Title: Cortical metabolites in the IDPN tic disorder model of juvenile male Wistar rats

Juvenile male Wistar rats received daily intraperitoneal injections of 3,3'-iminodipropionitrile (IDPN) or saline for a week, and the cerebral cortex was then profiled by targeted LC-MS/MS. IDPN is a nitrile neurotoxin that causes repetitive head twitching and stereotyped movements in rodents, so it is used to model tic disorder. The cortex is one node of the cortico-striato-thalamo-cortical circuit thought to be disturbed in tic disorders.

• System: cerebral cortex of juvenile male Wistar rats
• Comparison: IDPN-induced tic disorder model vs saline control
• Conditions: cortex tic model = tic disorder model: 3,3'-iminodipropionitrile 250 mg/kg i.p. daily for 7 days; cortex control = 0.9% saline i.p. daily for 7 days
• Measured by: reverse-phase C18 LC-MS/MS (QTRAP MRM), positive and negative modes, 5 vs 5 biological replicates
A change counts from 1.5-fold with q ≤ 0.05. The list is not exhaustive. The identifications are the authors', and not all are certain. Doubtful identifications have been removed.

Of 52 compounds tested, 2 were higher and none lower in “cortex tic model” than in “cortex control”.

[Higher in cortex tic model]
Name	Fold change
Progesterone	4.4x
Deoxycorticosterone	4.2x

Both raised compounds are intermediates of corticosteroid synthesis: progesterone is converted to deoxycorticosterone on the way to corticosterone. These steroids are made mainly by the adrenal gland and carried in the blood, so the rise may reflect a systemic stress response to the toxin as much as local brain metabolism.